**Phosphatidylcholine, ceramide and ceramide phosphoethanolamine species in whole adult male Drosophila melanogaster (Canton-S)**

Whole adult male wild-type Canton-S flies, four to seven days after eclosion, were snap frozen, homogenized and lipid-extracted, then analysed by reversed-phase LC-MS. The analysis targeted three lipid classes: phosphatidylcholines, ceramides and ceramide phosphoethanolamines. Ceramide phosphoethanolamine is the insect counterpart of mammalian sphingomyelin. These sphingolipids are made by a pathway that starts with serine palmitoyltransferase, the enzyme whose fly mutants were studied alongside this wild-type reference.

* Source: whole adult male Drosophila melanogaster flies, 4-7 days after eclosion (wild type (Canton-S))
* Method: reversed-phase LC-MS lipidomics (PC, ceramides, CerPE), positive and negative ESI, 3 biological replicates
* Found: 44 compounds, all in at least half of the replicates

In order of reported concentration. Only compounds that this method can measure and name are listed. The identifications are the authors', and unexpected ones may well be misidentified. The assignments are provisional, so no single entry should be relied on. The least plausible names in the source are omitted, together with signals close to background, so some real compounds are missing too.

* PC 34:2
* PC 36:4
* PC 34:3
* PC 36:3
* PC 32:1
* PC 34:1
* PC 36:2
* CerPE 14:1;O2/22:0
* PC 35:2
* PC 32:0
* PC 33:1
* CerPE 14:1;O2/20:0
* CerPE 14:2;O2/22:0
* PC 36:1
* PC 30:0
* CerPE 14:2;O2/20:0
* CerPE 14:1;O2/24:0
* CerPE 14:1;O2/24:1
* Cer 14:1;O2/22:0
* CerPE 14:2;O2/22:0(2OH)
* PC 33:0
* PC 34:0
* Cer 14:1;O2/20:0
* CerPE 14:2;O2/24:0
* CerPE 14:2;O2/20:0(2OH)
* Cer 14:1;O2/24:0
* Cer 14:2;O2/22:1
* CerPE 14:1;O2/22:0(2OH)
* Cer 14:1;O2/18:0
* PC 38:3
* PC 38:2
* CerPE 14:2;O2/18:0
* CerPE 14:1;O2/20:0(2OH)
* PC 38:4
* CerPE 14:1;O2/21:0
* Cer 14:1;O2/24:1
* PC 37:3
* CerPE 14:2;O2/24:1
* Cer 14:1;O2/22:1
* Cer 14:0;O2/22:0
* PC 38:1
* PC 37:1
* PC 38:5
* Cer 16:1;O2/24:0

The ceramides and ceramide phosphoethanolamines all carry 14- or 16-carbon sphingoid bases, mostly 14:1 and 14:2, paired with saturated or monounsaturated N-acyl chains of 18 to 24 carbons. These short sphingoid bases are characteristic of Drosophila. For matching chains, the phosphoethanolamine form ranks well above the free ceramide. Both sphingolipid classes were quantified against a sphingomyelin standard and the phosphatidylcholines against a phosphatidylcholine standard, so comparisons between classes are approximate.